Isovaleraldehyde

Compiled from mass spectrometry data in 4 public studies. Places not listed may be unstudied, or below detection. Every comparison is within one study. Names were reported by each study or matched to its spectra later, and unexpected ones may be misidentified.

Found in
- feces (Homo sapiens)  1 study
- cheese (Ovis aries with Penicillium roqueforti)  1 study
- cheese (microbial community with Bos taurus)  1 study

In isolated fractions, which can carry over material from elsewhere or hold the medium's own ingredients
- cultured cells, headspace volatiles (Klebsiella pneumoniae)  1 study

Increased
- model smear-ripened cheese made from pasteurized cow's milk with a defined yeast and bacterial community; Debaryomyces hansenii omitted vs complete community, day 24: 2.6-fold (n=3, technical repeats)
- model smear-ripened cheese made from pasteurized cow's milk with a defined yeast and bacterial community; Debaryomyces hansenii omitted vs complete community, day 31: 5.1-fold (n=3, technical repeats)

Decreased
- model smear-ripened cheese made from pasteurized cow's milk with a defined yeast and bacterial community; ripening day 31 vs day 7, complete community: 4.8-fold (n=3, technical repeats)